**SAICAR**

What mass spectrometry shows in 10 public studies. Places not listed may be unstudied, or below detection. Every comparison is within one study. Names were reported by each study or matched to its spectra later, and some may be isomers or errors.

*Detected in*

- cultured cells (Schizosaccharomyces pombe); 3 studies
- cultured cells (Escherichia coli); 1 study
- H1792 cells (Homo sapiens); 1 study
- HEK293T cells (Homo sapiens); 1 study
- patient-derived xenograft tumor (Homo sapiens with Mus musculus); 1 study
- cultured cells (Komagataella phaffii); 1 study
- hepatocellular carcinoma (Mus musculus); 1 study
- NIH-3T3 cells (Mus musculus); 1 study

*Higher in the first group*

- galactose vs glucose as carbon source, in Escherichia coli K-12 cells grown in shake flasks: 1.7× (n=3)
- glucosamine vs glucose as carbon source, in Escherichia coli K-12 cells grown in shake flasks: 1.7× (n=3)
- mannose vs glucose as carbon source, in Escherichia coli K-12 cells grown in shake flasks: 1.6× (n=3)

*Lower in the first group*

- fumarate vs glucose as carbon source, in Escherichia coli K-12 cells grown in shake flasks: 1.8× (n=3)
- stationary phase (3 d) vs exponential phase, on glucose, in Escherichia coli K-12 cells grown in shake flasks: 1.9× (n=3)
- 15 min nitrogen starvation vs before starvation, in wild-type Schizosaccharomyces pombe 972 h- cells grown in EMM2 medium: 4.6× (n=3)